## PE O-18:2_22:5

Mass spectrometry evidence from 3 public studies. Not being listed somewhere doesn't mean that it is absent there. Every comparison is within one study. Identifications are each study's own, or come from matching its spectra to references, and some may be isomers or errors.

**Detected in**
NCI-H460 cells (Homo sapiens) [1 study]
heart (Mus musculus) [1 study]
kidney (Mus musculus) [1 study]

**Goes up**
kidneys of male C57BL/6J mice | aged (12 months) vs young (8 weeks), both after ischemia-reperfusion injury | 1.5x (n=3)